## DGDG 32:3

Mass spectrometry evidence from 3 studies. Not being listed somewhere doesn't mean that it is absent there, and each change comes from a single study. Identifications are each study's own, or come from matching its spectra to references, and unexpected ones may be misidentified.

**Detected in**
- cultured cells (Chaetoceros tenuissimus)	1 study
- leaf (Solanum lycopersicum)	1 study
- ocean water column (microbial community)	1 study